**Protein abundance in stamens of Arabidopsis thaliana flowers [1-337 of 14156]**

Stamens were dissected from stage 15 flowers of Arabidopsis thaliana Col-0 plants grown under continuous light. At this stage the anthers have dehisced and still carry mature pollen, so the sample combines anther and filament tissue with pollen grains. Proteins were measured by label-free mass spectrometry and ranked by estimated molar abundance.

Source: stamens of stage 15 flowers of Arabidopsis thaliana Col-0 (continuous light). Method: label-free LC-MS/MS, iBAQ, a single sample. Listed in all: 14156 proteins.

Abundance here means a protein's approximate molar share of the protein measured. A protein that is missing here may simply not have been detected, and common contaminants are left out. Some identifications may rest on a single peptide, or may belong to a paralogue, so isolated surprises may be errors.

rank,gene name,protein,amount (%)
1,At3g14040,AT3G14040 protein,0.56
2,GLP8,Germin-like protein subfamily 2 member 3,0.49
3,At1g66850,Bifunctional inhibitor/plant lipid transfer protein/seed storage helical domain-containing protein,0.4
4,FLR1,Leucine-rich repeat protein FLOR 1,0.38
5,APX1,"L-ascorbate peroxidase 1, cytosolic",0.38
6,At5g08690,"ATP synthase subunit beta-2, mitochondrial",0.38
7,ACT7,Actin-7,0.37
8,rbcL,Ribulose bisphosphate carboxylase large chain,0.37
9,PPME1,Pectinesterase PPME1,0.37
10,BGLU18,Beta-D-glucopyranosyl abscisate beta-glucosidase,0.36
11,SAHH1,Adenosylhomocysteinase 1,0.36
12,At3g28980,"Mediator of RNA polymerase II transcription subunit-like protein, putative (DUF1216)",0.36
13,A1,,0.35
14,MS1,5-methyltetrahydropteroyltriglutamate--homocysteine methyltransferase 1,0.35
15,VSP1,Vegetative storage protein 1,0.34
16,At5g07560,(thale cress) hypothetical protein,0.34
17,DHAR1,"Glutathione S-transferase DHAR1, mitochondrial",0.34
18,MLP423,MLP-like protein 423,0.33
19,TIP1-1,Aquaporin TIP1-1,0.32
20,METK3,S-adenosylmethionine synthase 3,0.32
21,RPS8A,Small ribosomal subunit protein eS8z,0.32
22,CYP18-3,Peptidyl-prolyl cis-trans isomerase CYP18-3,0.31
23,GAPC1,"Glyceraldehyde-3-phosphate dehydrogenase GAPC1, cytosolic",0.3
24,At3g28830,Uncharacterized protein At3g28830,0.3
25,At1g53240,"Malate dehydrogenase 1, mitochondrial",0.29
26,At3g13390,(thale cress) hypothetical protein,0.28
27,ENO2,Bifunctional enolase 2/transcriptional activator,0.28
28,At3g62290,AT3G62290 protein,0.27
29,At1g07660,Histone H4,0.27
30,TIP1-2,Aquaporin TIP1-2,0.27
31,HSP70-1,Heat shock 70 kDa protein 1,0.26
32,TUBA4,,0.26
33,ADK1,Adenosine kinase 1,0.26
34,RPL23AB,Large ribosomal subunit protein uL23y,0.25
35,TUBB3,,0.24
36,ACO2,1-aminocyclopropane-1-carboxylate oxidase 2,0.24
37,PRF5,Profilin-5,0.24
38,GRXC2,Glutaredoxin-C2,0.23
39,CYP18-4,Peptidyl-prolyl cis-trans isomerase CYP18-4,0.23
40,BIP2,Heat shock 70 kDa protein BIP2,0.23
41,AAC1,"ADP,ATP carrier protein 1, mitochondrial",0.23
42,RPS17B,Small ribosomal subunit protein eS17y,0.22
43,RPL9B,Large ribosomal subunit protein uL6z/uL6y,0.22
44,At3g63095,Tetratricopeptide repeat (TPR)-like superfamily protein,0.22
45,LOX2,"Lipoxygenase 2, chloroplastic",0.21
46,At3g20820,Leucine-rich repeat-containing N-terminal plant-type domain-containing protein,0.21
47,VDAC1,Mitochondrial outer membrane protein porin 1,0.21
48,DGR2,"Protein DUF642 L-GALACTONO-1,4-LACTONE-RESPONSIVE GENE 2",0.2
49,LOS1,Elongation factor 2,0.2
50,At2g07698,"ATP synthase subunit alpha, mitochondrial",0.2
51,At1g29140,Uncharacterized protein At1g29140,0.2
52,VHA-c3,,0.2
53,XTH4,Xyloglucan endotransglucosylase/hydrolase protein 4,0.2
54,RPS20A,Small ribosomal subunit protein uS10z/uS10x,0.2
55,RPL8C,Large ribosomal subunit protein uL2x,0.2
56,BCB,Blue copper protein,0.2
57,PRF4,Profilin-4,0.19
58,RPS13B,Small ribosomal subunit protein uS15y,0.19
59,VHA-B1,V-type proton ATPase subunit B1,0.19
60,LTP11,Non-specific lipid-transfer protein 11,0.19
61,LTPG3,Non-specific lipid transfer protein GPI-anchored 3,0.19
62,At3g28790,DUF1216 domain-containing protein,0.19
63,RPSaA,Small ribosomal subunit protein uS2z,0.19
64,RD21A,Cysteine proteinase RD21A,0.19
65,DRT112,"Plastocyanin major isoform, chloroplastic",0.18
66,psbB,Photosystem II CP47 reaction center protein,0.18
67,At3g28780,DUF1216 domain-containing protein,0.18
68,FBA8,"Fructose-bisphosphate aldolase 8, cytosolic",0.18
69,CYP19-1,Peptidyl-prolyl cis-trans isomerase CYP19-1,0.18
70,MDH1,"Malate dehydrogenase 1, cytoplasmic",0.18
71,LTP1,Non-specific lipid-transfer protein 1,0.18
72,RGP2,UDP-arabinopyranose mutase 2,0.18
73,At1g47980,Desiccation-like protein,0.17
74,F-ATMBP,Myrosinase-binding protein 2,0.17
75,RPS4B,Small ribosomal subunit protein eS4y,0.17
76,SHM4,Serine hydroxymethyltransferase 4,0.17
77,TCTP1,Translationally-controlled tumor protein 1,0.17
78,At5g61720,DUF1216 domain-containing protein,0.17
79,PED1,"3-ketoacyl-CoA thiolase 2, peroxisomal",0.17
80,RPL5A,Large ribosomal subunit protein uL18z,0.17
81,GLOX1,Aldehyde oxidase GLOX1,0.17
82,PIP2-7,Aquaporin PIP2-7,0.17
83,VDAC3,Mitochondrial outer membrane protein porin 3,0.17
84,RPL26A,Large ribosomal subunit protein uL24z,0.17
85,RPL15A,Large ribosomal subunit protein eL15z,0.17
86,RUB1,Ubiquitin-NEDD8-like protein RUB1,0.17
87,RPL30C,Large ribosomal subunit protein eL30x,0.16
88,RPL6B,Large ribosomal subunit protein eL6y,0.16
89,RPL14B,Large ribosomal subunit protein eL14y,0.16
90,At5g09550,Guanosine nucleotide diphosphate dissociation inhibitor At5g09550,0.16
91,RPL18C,Large ribosomal subunit protein eL18x,0.16
92,VDAC2,Mitochondrial outer membrane protein porin 2,0.16
93,RPL27AB,Large ribosomal subunit protein uL15y,0.16
94,CICDH,Cytosolic isocitrate dehydrogenase [NADP],0.16
95,VHA-A,V-type proton ATPase catalytic subunit A,0.16
96,PPA2,Soluble inorganic pyrophosphatase 2,0.16
97,At5g19510,Elongation factor 1-beta 2,0.16
98,GLN1-3,Glutamine synthetase cytosolic isozyme 1-3,0.15
99,At3g28840,DUF1216 domain-containing protein,0.15
100,CSD1,Superoxide dismutase [Cu-Zn] 1,0.15
101,H2B,Histone H2B.6,0.15
102,MLP168,MLP-like protein 168,0.15
103,CTIMC,"Triosephosphate isomerase, cytosolic",0.15
104,CCaP2,Cytosolic calcium-binding protein 2,0.15
105,RPL23A,Large ribosomal subunit protein uL14x/uL14z/uL14y,0.15
106,At4g23670,Bet v I/Major latex protein domain-containing protein,0.15
107,RPS24B,Small ribosomal subunit protein eS24y,0.15
108,GLX1,Lactoylglutathione lyase GLX1,0.14
109,PDIL1-1,Protein disulfide isomerase-like 1-1,0.14
110,PIP1-2,Aquaporin PIP1-2,0.14
111,psbC,Photosystem II CP43 reaction center protein,0.14
112,atpB,"ATP synthase subunit beta, chloroplastic",0.14
113,UGD2,UDP-glucose 6-dehydrogenase 2,0.14
114,AHA1,"ATPase 1, plasma membrane-type",0.14
115,RPL11B,Large ribosomal subunit protein uL5y/uL5x/uL5w,0.14
116,At1g52740,Probable histone H2A variant 3,0.14
117,RPS11A,Small ribosomal subunit protein uS17z,0.14
118,NIT1,Nitrilase 1,0.14
119,RPS27AB,Ubiquitin-ribosomal protein eS31y fusion protein,0.14
120,HTR2,Histone H3.1,0.13
121,RBCS-2B,"Ribulose bisphosphate carboxylase small subunit 2B, chloroplastic",0.13
122,At5g19580,Uncharacterized protein,0.13
123,PGK3,"Phosphoglycerate kinase 3, cytosolic",0.13
124,AIR12,Auxin-induced in root cultures protein 12,0.13
125,HIRD11,Dehydrin HIRD11,0.13
126,psbD,Photosystem II D2 protein,0.13
127,RPL4D,Large ribosomal subunit protein uL4y,0.13
128,psbA,Photosystem II protein D1,0.13
129,SPH15,S-protein homolog 15,0.13
130,RPS6B,Small ribosomal subunit protein eS6y,0.13
131,UGP1,UTP--glucose-1-phosphate uridylyltransferase 1,0.13
132,RAN1,GTP-binding nuclear protein Ran-1,0.13
133,RPL32A,Large ribosomal subunit protein eL32z,0.13
134,TGG2,Myrosinase 2,0.12
135,psbH,Photosystem II reaction center protein H,0.12
136,ARP1,Large ribosomal subunit protein uL3z,0.12
137,MPT3,"Mitochondrial phosphate carrier protein 3, mitochondrial",0.12
138,ATOZI1,,0.12
139,EXPA1,Expansin-A1,0.12
140,RPL37AC,Large ribosomal subunit protein eL43y,0.12
141,HSP90-2,Heat shock protein 90-2,0.12
142,RPS14C,Small ribosomal subunit protein uS11x,0.12
143,MLP28,MLP-like protein 28,0.12
144,MPPalpha1,"Probable mitochondrial-processing peptidase subunit alpha-1, mitochondrial",0.12
145,RPP0B,Large ribosomal subunit protein uL10y,0.12
146,RPL7AB,Large ribosomal subunit protein eL8y,0.12
147,RPS9B,Small ribosomal subunit protein uS4z,0.12
148,At5g33370,GDSL esterase/lipase At5g33370,0.12
149,RPL13B,Large ribosomal subunit protein eL13z,0.12
150,PXG3,Probable peroxygenase 3,0.12
151,RPS23B,Small ribosomal subunit protein uS12y,0.11
152,AHA6,"ATPase 6, plasma membrane-type",0.11
153,CRT2,Calreticulin-2,0.11
154,TRX3,Thioredoxin H3,0.11
155,RPL18AB,Large ribosomal subunit protein eL20y,0.11
156,CSD2,"Superoxide dismutase [Cu-Zn] 2, chloroplastic",0.11
157,At5g07520,Pollen coat oleosin-glycine rich protein,0.11
158,ASP1,"Aspartate aminotransferase, mitochondrial",0.11
159,At2g28790,Pathogenesis-related thaumatin superfamily protein,0.11
160,ACT2,Actin-2,0.11
161,At4g30010,AT4g30010/F6G3_40,0.11
162,AIM1,Peroxisomal fatty acid beta-oxidation multifunctional protein AIM1,0.11
163,ACT1,,0.11
164,PSBO1,"Oxygen-evolving enhancer protein 1-1, chloroplastic",0.11
165,At1g30230,Elongation factor 1-delta 1,0.11
166,UGE1,Bifunctional UDP-glucose 4-epimerase and UDP-xylose 4-epimerase 1,0.11
167,UXS3,UDP-glucuronic acid decarboxylase 3,0.11
168,RPS2C,Small ribosomal subunit protein uS5x,0.11
169,At4g10260,Probable fructokinase-5,0.11
170,RPL21A,Large ribosomal subunit protein eL21z/eL21y,0.11
171,PRXIIB,Peroxiredoxin-2B,0.11
172,PCAP1,Plasma membrane-associated cation-binding protein 1,0.1
173,RPP3B,Large ribosomal subunit protein P3y,0.1
174,BDX,Protein BIIDXI,0.1
175,TKL-1,"Transketolase-1, chloroplastic",0.1
176,MDAR1,"Monodehydroascorbate reductase 1, peroxisomal",0.1
177,PRXIIF,"Peroxiredoxin-2F, mitochondrial",0.1
178,sks12,,0.1
179,At4g02290,Endoglucanase 17,0.1
180,RPS15AA,Small ribosomal subunit protein uS8z/uS8w,0.1
181,At1g23190,"Probable phosphoglucomutase, cytoplasmic 1",0.1
182,psaC,Photosystem I iron-sulfur center,0.1
183,RPS18A,Small ribosomal subunit protein uS13z/uS13y/uS13x,0.1
184,MPPbeta,"Probable mitochondrial-processing peptidase subunit beta, mitochondrial",0.1
185,XTH24,Xyloglucan endotransglucosylase/hydrolase protein 24,0.1
186,DIR6,Dirigent protein 6,0.1
187,SDH1-1,"Succinate dehydrogenase [ubiquinone] flavoprotein subunit 1, mitochondrial",0.1
188,ACO3,"Aconitate hydratase 3, mitochondrial",0.1
189,At3g01980,NAD(P)-binding Rossmann-fold superfamily protein,0.1
190,DTC,Mitochondrial dicarboxylate/tricarboxylate transporter DTC,0.1
191,PRF1,Profilin-1,0.1
192,At3g52300,"ATP synthase subunit d, mitochondrial",0.099
193,ASP3,"Aspartate aminotransferase 3, chloroplastic",0.098
194,PDIL2-1,Protein disulfide-isomerase like 2-1,0.098
195,RPL28A,Large ribosomal subunit protein eL28z,0.098
196,JAL35,Jacalin-related lectin 35,0.098
197,atpA,"ATP synthase subunit alpha, chloroplastic",0.098
198,SUS1,Sucrose synthase 1,0.098
199,At1g57720,Probable elongation factor 1-gamma 2,0.098
200,HXK1,Hexokinase-1,0.098
201,GAMMACA2,"Gamma carbonic anhydrase 2, mitochondrial",0.097
202,SSL12,Protein STRICTOSIDINE SYNTHASE-LIKE 12,0.097
203,ELF5A-2,Eukaryotic translation initiation factor 5A-2,0.097
204,RPL38A,Large ribosomal subunit protein eL38z/eL38y,0.096
205,PLAT1,PLAT domain-containing protein 1,0.096
206,RPS3B,Small ribosomal subunit protein uS3y,0.095
207,VGDH2,Probable pectinesterase/pectinesterase inhibitor VGDH2,0.095
208,XYLA,Xylose isomerase,0.095
209,RPS26B,Small ribosomal subunit protein eS26z,0.095
210,RPS16A,Small ribosomal subunit protein uS9z,0.094
211,At2g31390,Probable fructokinase-1,0.094
212,RACK1A,Small ribosomal subunit protein RACK1z,0.093
213,RPS5A,Small ribosomal subunit protein uS7z,0.093
214,PSBP1,"Oxygen-evolving enhancer protein 2-1, chloroplastic",0.092
215,PGM2,"Probable 2,3-bisphosphoglycerate-independent phosphoglycerate mutase 2",0.092
216,BAM5,Beta-amylase 5,0.092
217,AT5G15140,,0.091
218,RPP2C,Large ribosomal subunit protein P2x,0.091
219,At3g28810,DUF1216 domain-containing protein,0.09
220,EIF4A1,Eukaryotic initiation factor 4A-1,0.09
221,MSD1,"Superoxide dismutase [Mn] 1, mitochondrial",0.09
222,RPL7B,Large ribosomal subunit protein uL30y,0.09
223,METK4,S-adenosylmethionine synthase 4,0.09
224,GPX6,"Probable phospholipid hydroperoxide glutathione peroxidase 6, mitochondrial",0.09
225,PGK1,"Phosphoglycerate kinase 1, chloroplastic",0.089
226,DJ1A,Protein DJ-1 homolog A,0.089
227,PDH2,"Pyruvate dehydrogenase E1 component subunit beta-1, mitochondrial",0.089
228,GRF4,14-3-3-like protein GF14 phi,0.089
229,RPL17B,Large ribosomal subunit protein uL22y,0.089
230,UBC10,Ubiquitin-conjugating enzyme E2 10,0.088
231,PAP2,"Probable plastid-lipid-associated protein 2, chloroplastic",0.088
232,FKBP12,Peptidyl-prolyl cis-trans isomerase FKBP12,0.088
233,AVP1,Pyrophosphate-energized vacuolar membrane proton pump 1,0.087
234,At5g47030,"ATP synthase subunit delta', mitochondrial",0.087
235,PME5,Pectinesterase 5,0.087
236,LPD1,"Dihydrolipoyl dehydrogenase 1, mitochondrial",0.086
237,RPP2A,Large ribosomal subunit protein P2z,0.086
238,RGP1,UDP-arabinopyranose mutase 1,0.086
239,AT3G44100,,0.086
240,At5g07030,Peptidase A1 domain-containing protein,0.086
241,At4g18596,Pollen-specific protein-like At4g18596,0.085
242,GLPK,Glycerol kinase,0.085
243,LHCB5,"Chlorophyll a-b binding protein CP26, chloroplastic",0.084
244,APPB1,,0.084
245,RPS7C,Small ribosomal subunit protein eS7x,0.084
246,POP2,"Gamma-aminobutyrate transaminase POP2, mitochondrial",0.083
247,RPS28A,Small ribosomal subunit protein eS28z/eS28y,0.083
248,At1g06260,Cysteine proteinases superfamily protein,0.083
249,At2g21870,"Probable ATP synthase 24 kDa subunit, mitochondrial",0.082
250,ADH2,Alcohol dehydrogenase class-3,0.082
251,psaD1,"Photosystem I reaction center subunit II-1, chloroplastic",0.082
252,YMF19,ATP synthase protein YMF19,0.082
253,At3g11930,UspA domain-containing protein,0.082
254,RPL27B,Large ribosomal subunit protein eL27y,0.082
255,PCK2,Phosphoenolpyruvate carboxykinase (ATP) 2,0.081
256,AAC2,"ADP,ATP carrier protein 2, mitochondrial",0.081
257,SDH2-1,"Succinate dehydrogenase [ubiquinone] iron-sulfur subunit 1, mitochondrial",0.081
258,LTPG31,Non-specific lipid transfer protein GPI-anchored 31,0.08
259,CDC48A,Cell division control protein 48 homolog A,0.08
260,CSD3,Superoxide dismutase [Cu-Zn] 3,0.08
261,PRF2,Profilin-2,0.08
262,At2g20420,"Succinate--CoA ligase [ADP-forming] subunit beta, mitochondrial",0.08
263,At1g52680,F6D8.10,0.079
264,At5g10770,Aspartyl protease family protein At5g10770,0.079
265,RBCS-1A,"Ribulose bisphosphate carboxylase small subunit 1A, chloroplastic",0.078
266,ATPC,"ATP synthase subunit gamma, mitochondrial",0.078
267,NDK1,Nucleoside diphosphate kinase 1,0.078
268,CWINV2,"Beta-fructofuranosidase, insoluble isoenzyme CWINV2",0.078
269,MBP1,Myrosinase-binding protein 1,0.078
270,MTHFR1,Methylenetetrahydrofolate reductase (NADH) 1,0.078
271,LACS9,"Long chain acyl-CoA synthetase 9, chloroplastic",0.078
272,RPS3AB,Small ribosomal subunit protein eS1y,0.077
273,At2g10940,At2g10940/F15K19.1,0.077
274,PSBQ1,"Oxygen-evolving enhancer protein 3-1, chloroplastic",0.077
275,CNX1,Calnexin homolog 1,0.077
276,GDCST,"Aminomethyltransferase, mitochondrial",0.077
277,PGD2,"6-phosphogluconate dehydrogenase, decarboxylating 2",0.077
278,PER12,Peroxidase 12,0.077
279,At1g51650,"ATP synthase subunit epsilon, mitochondrial",0.076
280,SAHH2,Adenosylhomocysteinase 2,0.076
281,UNE15,,0.076
282,HSP90-7,Endoplasmin homolog,0.076
283,At2g21160,Translocon-associated protein subunit alpha,0.076
284,At1g02813,Uncharacterized protein,0.076
285,MS2,5-methyltetrahydropteroyltriglutamate--homocysteine methyltransferase 2,0.076
286,At2g47710,Adenine nucleotide alpha hydrolases-like superfamily protein,0.076
287,FLA8,Fasciclin-like arabinogalactan protein 8,0.076
288,BGAL13,Beta-galactosidase 13,0.075
289,RCA,"Ribulose bisphosphate carboxylase/oxygenase activase, chloroplastic",0.075
290,RPL10C,Large ribosomal subunit protein uL16x,0.075
291,SDH6,"Succinate dehydrogenase subunit 6, mitochondrial",0.075
292,VHA-E1,V-type proton ATPase subunit E1,0.075
293,ACLB-2,ATP-citrate synthase beta chain protein 2,0.074
294,P23-1,Co-chaperone protein p23-1,0.074
295,At3g17940,Aldose 1-epimerase,0.074
296,GAPA1,"Glyceraldehyde-3-phosphate dehydrogenase GAPA1, chloroplastic",0.074
297,RHM2,"Trifunctional UDP-glucose 4,6-dehydratase/UDP-4-keto-6-deoxy-D-glucose 3,5-epimerase/UDP-4-keto-L-rhamnose-reductase RHM2",0.074
298,FDH1,"Formate dehydrogenase, chloroplastic/mitochondrial",0.074
299,SAM2,S-adenosylmethionine synthase 2,0.073
300,TRXM2,"Thioredoxin M2, chloroplastic",0.073
301,RPL35A,Large ribosomal subunit protein uL29z,0.073
302,TIM,"Triosephosphate isomerase, chloroplastic",0.073
303,At5g08530,"NADH dehydrogenase [ubiquinone] flavoprotein 1, mitochondrial",0.073
304,GDH2,Glutamate dehydrogenase 2,0.072
305,CML13,Probable calcium-binding protein CML13,0.072
306,At1g12010,1-aminocyclopropane-1-carboxylate oxidase 3,0.072
307,MFP2,Peroxisomal fatty acid beta-oxidation multifunctional protein MFP2,0.072
308,PLDALPHA1,Phospholipase D alpha 1,0.072
309,RPS30A,Small ribosomal subunit protein eS30z/eS30y/eS30x,0.072
310,LHCB1.1,,0.072
311,PGA3,Exopolygalacturonase clone GBGE184,0.071
312,LTPG6,Non-specific lipid transfer protein GPI-anchored 6,0.071
313,ERD14,Dehydrin ERD14,0.071
314,GSTF8,"Glutathione S-transferase F8, chloroplastic",0.071
315,PPA3,Soluble inorganic pyrophosphatase 3,0.071
316,GLN1-2,Glutamine synthetase cytosolic isozyme 1-2,0.071
317,At4g25900,glucose-6-phosphate 1-epimerase,0.071
318,AOC4,"Allene oxide cyclase 4, chloroplastic",0.07
319,At5g52840,"Probable NADH dehydrogenase [ubiquinone] 1 alpha subcomplex subunit 5, mitochondrial",0.07
320,At1g75300,At1g75300,0.069
321,At2g28680,Cupin type-1 domain-containing protein,0.069
322,OMT1,Flavone 3'-O-methyltransferase 1,0.069
323,RBG7,Glycine-rich RNA-binding protein 7,0.068
324,CYS4,Cysteine proteinase inhibitor 4,0.068
325,EXL6,GDSL esterase/lipase EXL6,0.068
326,CYCLASE3,Cyclase-like protein 3,0.068
327,CPN60,"Chaperonin CPN60, mitochondrial",0.067
328,RTNLB1,Reticulon-like protein B1,0.067
329,IDH1,"Isocitrate dehydrogenase [NAD] regulatory subunit 1, mitochondrial",0.067
330,petA,Cytochrome f,0.067
331,At5g13450,"ATP synthase subunit O, mitochondrial",0.067
332,ACA3,Alpha carbonic anhydrase 3,0.066
333,PSBS,"Photosystem II 22 kDa protein, chloroplastic",0.066
334,FKBP15-1,Peptidyl-prolyl cis-trans isomerase FKBP15-1,0.066
335,COX6B-1,Cytochrome c oxidase subunit 6b-1,0.066
336,PIP1-3,Aquaporin PIP1-3,0.065
337,PAP26,Bifunctional purple acid phosphatase 26,0.065

Several of the most abundant proteins are known pollen proteins, including the pollen pectin methylesterase PPME1, the germin-like protein GLP8 and profilin-5, which reflects the pollen content of mature anthers. Chloroplast Rubisco and the vegetative storage protein VSP1 are also high.